**Positive-mode LC-MS metabolite profile of Vitex negundo flowers**

Flowers of field-grown Vitex negundo, an aromatic medicinal shrub, were extracted fresh in cold methanol/acetonitrile/water and analysed by reversed-phase LC-MS/MS in positive ion mode. Positive mode favours basic and neutral compounds such as choline derivatives, alkaloids and neutral lipids. Names are putative library annotations without authentic standards.

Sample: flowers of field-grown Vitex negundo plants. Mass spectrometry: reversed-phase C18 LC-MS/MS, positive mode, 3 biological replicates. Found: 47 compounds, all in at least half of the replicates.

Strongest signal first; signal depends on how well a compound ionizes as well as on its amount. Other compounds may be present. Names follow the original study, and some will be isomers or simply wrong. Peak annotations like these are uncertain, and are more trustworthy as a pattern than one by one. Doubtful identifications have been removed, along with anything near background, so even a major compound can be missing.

| Rank | Molecule |
| --- | --- |
| 1 | Choline |
| 2 | Ursolic acid |
| 3 | 10-O-p-Coumaroyl iridoid glucoside |
| 4 | MG 16:0 |
| 5 | 12-Hydroxyjasmonic acid |
| 6 | 4',5,7-Trihydroxy-3,6-dimethoxyflavone |
| 7 | Trigonelline |
| 8 | LPC 18:0 |
| 9 | MG 18:0 |
| 10 | Glycerophosphocholine |
| 11 | 3-O-p-Coumaroylquinic acid |
| 12 | DG 16:0_18:1 |
| 13 | 9,12,13-Trihydroxy-15-octadecenoic acid |
| 14 | LPC 18:3 |
| 15 | Campesterol |
| 16 | Oleanolic acid |
| 17 | Proline |
| 18 | LPC 18:1 |
| 19 | MG 18:1 |
| 20 | Fructose |
| 21 | Betaine |
| 22 | Stigmasterol |
| 23 | Chlorophyll b |
| 24 | Pantothenic acid |
| 25 | LPE 16:0 |
| 26 | Chlorophyll a |
| 27 | 5'-Methylthioadenosine |
| 28 | Isoleucine |
| 29 | Aspartic acid |
| 30 | Glucose 6-phosphate |
| 31 | Loliolide |
| 32 | Uracil |
| 33 | Luteolin 7-glucoside |
| 34 | Nicotinamide |
| 35 | Sucrose |
| 36 | Di-p-coumaroylputrescine |
| 37 | Guanine |
| 38 | Isoquercitrin |
| 39 | Astragalin |
| 40 | N-Acetylputrescine |
| 41 | Methionine |
| 42 | Quercetin |
| 43 | Cytidine |
| 44 | Tyrosine |
| 45 | Chrysoeriol |
| 46 | Flavone C-dihexoside |
| 47 | Adenosine |

Choline, ursolic acid and a p-coumaroyl iridoid glucoside give the strongest signals, followed by the monoacylglycerol MG 16:0 and 12-hydroxyjasmonic acid. Phenolamides such as di-p-coumaroylputrescine also appear.